Title: Metabolite differences between stems and leaves of Vitex negundo (negative-mode LC-MS)

Segments of second-year stems were compared with leaves from the same field-grown Vitex negundo plants. Fresh tissue was extracted in cold methanol/acetonitrile/water and analysed by reversed-phase LC-MS/MS in negative ion mode. Compound names are putative library annotations.

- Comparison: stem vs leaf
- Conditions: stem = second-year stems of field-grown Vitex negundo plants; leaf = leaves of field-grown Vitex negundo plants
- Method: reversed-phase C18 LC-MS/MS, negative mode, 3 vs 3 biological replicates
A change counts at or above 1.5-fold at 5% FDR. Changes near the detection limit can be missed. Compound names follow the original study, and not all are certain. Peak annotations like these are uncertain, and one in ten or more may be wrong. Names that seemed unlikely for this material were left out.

Of 75 compounds compared, 22 were higher and 20 lower in “stem” than in “leaf”.

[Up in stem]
- PI 34:2; 26-fold, 3/3 agree
- 4,5-Dicaffeoylquinic acid; 18-fold, 3/3 agree
- 3,5-Dicaffeoylquinic acid; 17-fold, 3/3 agree
- Isochlorogenic acid B; 17-fold, 3/3 agree
- PI 34:1; 14-fold, 3/3 agree
- FA 18:1;O3; 11-fold, 3/3 agree
- Glutamine; 7.5-fold, 3/3 agree
- Neochlorogenic acid; 6.2-fold, 3/3 agree
- Caffeoylquinic acid; 4.7-fold, 3/3 agree
- Aspartic acid; 3.8-fold, 3/3 agree
- Leucine; 3.4-fold, 3/3 agree
- Rutin; 3.4-fold, 3/3 agree
- Tryptophan; 3.3-fold, 3/3 agree
- Asparagine; 3.3-fold, 3/3 agree
- Phenylalanine; 3.1-fold, 3/3 agree
- Vanillic acid; 3.1-fold, 3/3 agree
- Linoleic acid; 3-fold, 3/3 agree
- 9-HODE; 2.5-fold, 3/3 agree
- LPC 16:0; 2.2-fold, 3/3 agree
- Azelaic acid; 2.1-fold, 3/3 agree
- Malic acid; 1.7-fold, 3/3 agree
- Palmitic acid; 1.6-fold, 3/3 agree

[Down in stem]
- 6'-O-p-Hydroxybenzoylmussaenosidic acid; 360-fold, 3/3 agree
- Isoquercitrin; 38-fold, 3/3 agree
- Luteolin 7-glucuronide; 37-fold, 3/3 agree
- Apigenin 7-glucuronide; 35-fold, 3/3 agree
- 4-Hydroxycinnamic acid; 29-fold, 3/3 agree
- Mussaenosidic acid; 13-fold, 3/3 agree
- Apigenin 7-glucoside; 11-fold, 3/3 agree
- PG 34:3; 8.1-fold, 3/3 agree
- Isovitexin; 6.6-fold, 3/3 agree
- Hispidulin; 6.5-fold, 3/3 agree
- Succinic acid; 5.9-fold, 3/3 agree
- LPC 18:3; 5.6-fold, 3/3 agree
- Cirsimaritin; 4.5-fold, 3/3 agree
- DGMG 18:3; 3.6-fold, 3/3 agree
- Isoorientin; 3.4-fold, 3/3 agree
- PG 34:2; 2.6-fold, 3/3 agree
- 4-Hydroxybenzaldehyde; 2.6-fold, 3/3 agree
- LPC 18:2; 2.5-fold, 3/3 agree
- 9-HOTrE; 2.1-fold, 3/3 agree
- PG 36:3; 1.6-fold, 3/3 agree

Stems are higher in dicaffeoylquinic acids and other caffeoylquinic esters, in phosphatidylinositols and in several free amino acids. Leaves carry much more 6'-O-p-hydroxybenzoylmussaenosidic acid, flavone glycosides such as luteolin 7-glucuronide and apigenin 7-glucuronide, and the flavonol glycoside isoquercitrin. The stem segments are woody second-year tissue, so part of the contrast reflects differences in tissue structure, not only in metabolism.